**Theasinensin C**

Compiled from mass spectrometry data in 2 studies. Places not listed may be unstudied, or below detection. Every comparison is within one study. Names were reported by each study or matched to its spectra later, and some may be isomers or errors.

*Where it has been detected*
leaf (Camellia sinensis) | 2 studies

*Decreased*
hot-water extracts of tea shoots (one bud with three leaves) of Camellia sinensis cultivar Fuding Dabaicha; white tea vs green tea processing: 4.4-fold (n=6)
hot-water extracts of tea shoots (one bud with three leaves) of Camellia sinensis cultivar Fuding Dabaicha; 12 h withering vs fresh leaves: 2.1-fold (n=3)
hot-water extracts of tea shoots (one bud with three leaves) of Camellia sinensis cultivar Fuding Dabaicha; 24 h withering vs fresh leaves: 3-fold (n=3)
hot-water extracts of tea shoots (one bud with three leaves) of Camellia sinensis cultivar Fuding Dabaicha; white tea (36 h withering, dried) vs fresh leaves: 4.2-fold (n=3)